# Metabolites detected in longissimus dorsi muscle of Tibetan sheep by HILIC LC-MS in negative ion mode

Tibetan sheep are a hardy breed of the Qinghai–Tibet Plateau raised for meat. Weaned female lambs were fed a basal diet of concentrate and oat hay, either alone or with magnesium potassium sulfate added to the concentrate at 0.2%, 0.25% or 0.3%, for 120 days before slaughter at about six months of age. The longissimus dorsi, the main loin muscle, was frozen after slaughter and its polar and lipid metabolites were surveyed by untargeted liquid chromatography–mass spectrometry. Names reported across all diet groups together are listed here.

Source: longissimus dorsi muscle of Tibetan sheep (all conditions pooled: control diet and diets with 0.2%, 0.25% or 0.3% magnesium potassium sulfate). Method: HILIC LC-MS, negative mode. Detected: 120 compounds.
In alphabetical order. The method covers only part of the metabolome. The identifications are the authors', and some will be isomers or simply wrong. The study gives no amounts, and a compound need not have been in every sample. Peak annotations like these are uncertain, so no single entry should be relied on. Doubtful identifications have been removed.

- 1-Methylhistidine
- 2-Aminoadipic acid
- 2-Aminobutyric acid
- 2-Hydroxybutyric acid
- 2-Hydroxyisocaproic acid
- 2-Phosphoglyceric acid
- 3-Hydroxy-3-methylglutaric acid
- 3-Hydroxybutyric acid
- 3-Methylhistidine
- 3-Phosphoglyceric acid
- Acetylglycine
- Adenylosuccinic acid
- ADP
- Ala-Ala
- Ala-Arg
- Ala-Asn
- Ala-Gly
- Ala-Ser
- Allantoin
- Anserine
- Arachidonic acid
- Asparagine
- Aspartic acid
- ATP
- Benzoic acid
- cAMP
- Capric acid
- Caprylic acid
- Carnosine
- Cer 34:1;O2
- Cholesterol sulfate
- CMP
- Dihydroxyacetone phosphate
- FA 20:1
- Fructose 1,6-bisphosphate
- GABA
- gamma-Glu-Glu
- Glutamine
- Glutathione
- Glutathione disulfide
- Gly-Ala
- Glycine
- GMP
- IMP
- Inosine
- Isoleucine
- Lactic acid
- Lauric acid
- Leu-Glu
- Leu-Leu
- Leu-Phe
- LPC O-16:0
- LPE 16:0
- LPE 18:1
- LPE 18:2
- LPI 18:0
- Malic acid
- Met-Phe
- myo-Inositol
- Myristic acid
- N-Acetylaspartic acid
- N-Acetylcarnosine
- N-Acetylneuraminic acid
- N6-Acetyllysine
- Ophthalmic acid
- Ornithine
- Palmitic acid
- PC 32:1
- PC 34:1
- PC 36:2
- PC 36:4
- PE 36:1
- PE 36:2
- PE 40:6
- PE O-18:1_20:4
- PE P-16:0/16:1
- PE P-16:0/20:4
- PE P-18:0/18:1
- PE P-18:0/22:6
- Pentadecanoic acid
- PG 16:0_18:1
- PG 18:0_18:1
- Phe-Ala
- Phosphate
- Phosphoenolpyruvic acid
- PI 34:1
- PI 36:4
- PI 38:4
- PI 40:5
- PI 40:6
- Pristanic acid
- Proline
- Pseudouridine
- Pyridoxal
- Pyroglutamic acid
- Pyruvic acid
- Ribose 5-phosphate
- Ser-Ser
- Serine
- SM 32:1;O2
- SM 34:1;O2
- SM 40:2;O2
- SM 42:2;O2
- Stearic acid
- Taurine
- Thr-Ala
- Thr-Ser
- Threonic acid
- Threonine
- UDP-glucose
- UDP-glucuronic acid
- UDP-N-acetylglucosamine
- UMP
- Uracil
- Uridine
- Val-Gln
- Val-Glu
- Val-Leu
- Valine
- Xanthine

The list carries clear signatures of skeletal muscle: the histidine dipeptides carnosine, anserine and N-acetylcarnosine, 3-methylhistidine from actin and myosin, and a run of glycolytic intermediates from fructose 1,6-bisphosphate to pyruvate and lactate, alongside the purine nucleotides ATP, ADP and IMP. Ether-linked phosphatidylethanolamines (plasmalogens) appear with arachidonic and docosahexaenoic acid chains. Pristanic acid, a branched fatty acid derived from dietary phytol, fits a ruminant fed forage.